Title: Polar metabolites of Klebsiella pneumoniae clinical isolate KPC2 in RPMI 1640 (GC-MS)

The clinical Klebsiella pneumoniae isolate KPC2 was grown overnight in LB broth, then pelleted and resuspended in RPMI 1640 medium. The cells were quenched in cold PBS, washed and extracted in methanol-water. Derivatized extracts were measured by targeted GC-MS/MS against authentic standards.

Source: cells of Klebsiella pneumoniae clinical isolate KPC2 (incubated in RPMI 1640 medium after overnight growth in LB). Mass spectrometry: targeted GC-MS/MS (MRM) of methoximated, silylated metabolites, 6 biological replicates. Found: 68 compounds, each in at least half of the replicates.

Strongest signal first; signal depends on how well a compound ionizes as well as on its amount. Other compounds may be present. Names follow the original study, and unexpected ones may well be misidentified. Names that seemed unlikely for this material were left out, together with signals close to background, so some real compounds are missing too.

1. Phosphate
2. Glycerol
3. Putrescine
4. Succinic acid
5. Glycine
6. Valine
7. Glutamic acid
8. Leucine
9. Isoleucine
10. Glucose
11. Nicotinamide
12. Glucose 6-phosphate
13. Glyceric acid
14. Aspartic acid
15. Uracil
16. GABA
17. 3-Phosphoglyceric acid
18. Tyrosine
19. Phenylalanine
20. Uridine
21. Threonine
22. Alanine
23. N-Acetylputrescine
24. Serine
25. Guanosine
26. Proline
27. Fumaric acid
28. Cadaverine
29. 5-Aminopentanoic acid
30. Adenine
31. Ethanolamine
32. Glycerol 3-phosphate
33. Gluconic acid
34. Stearic acid
35. Guanine
36. Malic acid
37. Lactic acid
38. Dihydroxyacetone phosphate
39. Inosine
40. Palmitic acid
41. Pantothenic acid
42. beta-Alanine
43. Nicotinic acid
44. Glucosamine
45. 2-Hydroxyglutaric acid
46. Citric acid
47. 2-Phosphoglyceric acid
48. Fructose
49. Ornithine
50. Asparagine
51. Homocysteine
52. Cysteine
53. Arginine
54. Lysine
55. Pyruvic acid
56. Ribose 5-phosphate
57. Myristic acid
58. Thymine
59. Phosphoenolpyruvic acid
60. Methionine
61. Ribose
62. Lauric acid
63. 5'-Methylthioadenosine
64. Palmitoleic acid
65. Homoserine
66. Ketoleucine
67. cis-Aconitic acid
68. Gly-Gly

Besides phosphate, glycerol and putrescine, free glucose and glucose 6-phosphate are prominent near the top.